# PC 16:1_20:3

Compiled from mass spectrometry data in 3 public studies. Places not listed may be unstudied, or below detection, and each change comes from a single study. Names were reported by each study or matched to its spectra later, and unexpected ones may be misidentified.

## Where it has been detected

- breast cancer cell lines (Homo sapiens) [1 study]
- milk (Mus musculus) [1 study]
- stomach (Mus musculus) [1 study]